## Lipids of human primary triple-negative breast cancer xenograft fragments on the chick chorioallantoic membrane: day 9 versus day 2

Fresh fragments of a human primary triple-negative breast cancer, grown first as a patient-derived xenograft in mice, were engrafted onto the chorioallantoic membrane of fertilized chicken eggs. This membrane is a highly vascularized extraembryonic tissue that supplies the graft with blood-borne, yolk-derived lipids. Fragments were harvested two and nine days after engraftment, and their lipids were profiled by reversed-phase LC-MS in negative ion mode.

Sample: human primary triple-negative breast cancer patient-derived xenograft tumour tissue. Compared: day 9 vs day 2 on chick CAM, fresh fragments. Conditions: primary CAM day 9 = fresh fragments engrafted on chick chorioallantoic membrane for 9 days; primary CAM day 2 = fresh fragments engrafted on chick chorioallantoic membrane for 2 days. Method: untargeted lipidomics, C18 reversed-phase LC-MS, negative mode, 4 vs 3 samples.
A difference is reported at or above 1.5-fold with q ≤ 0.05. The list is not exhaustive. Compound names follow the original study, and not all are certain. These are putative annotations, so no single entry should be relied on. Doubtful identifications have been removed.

Of 141 compounds compared, 12 were higher and 7 lower in “primary CAM day 9” than in “primary CAM day 2”.

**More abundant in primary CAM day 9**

| Molecule | Fold |
| --- | --- |
| PG 18:1_18:1 | 11-fold |
| PG 18:1_20:4 | 5-fold |
| PG 18:1_22:6 | 2.6-fold |
| PC O-18:1_18:2 | 2.4-fold |
| PC O-18:0_18:1 | 2-fold |
| PC O-18:1_20:4 | 2-fold |
| PC O-16:0_20:4 | 2-fold |
| PC O-16:0_16:0 | 2-fold |
| PC O-16:0_22:4 | 1.9-fold |
| PC O-18:0_20:4 | 1.9-fold |
| PC 16:0_16:0 | 1.6-fold |
| PC O-18:1_16:0 | 1.5-fold |

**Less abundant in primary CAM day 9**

| Compound | Fold |
| --- | --- |
| LPC 20:3 | 3.7-fold |
| PE 16:1_20:4 | 2.3-fold |
| PI 16:0_22:6 | 2.2-fold |
| PE O-18:1_20:3 | 2.2-fold |
| PE O-18:0_20:4 | 2.2-fold |
| PE 18:0_18:1 | 2.1-fold |
| PI 18:0_22:6 | 2.1-fold |

Phosphatidylglycerols with an 18:1 chain, PG 18:1_18:1 most strongly, rise over time, together with a set of ether-linked phosphatidylcholines such as PC O-18:1_20:4 and PC O-16:0_16:0. Several PUFA-containing PI and PE species decline. Chick tissue growing into the graft could contribute to the later time point. All replicates derive from a single patient's xenograft line, so they are repeats of one tumour rather than of different patients.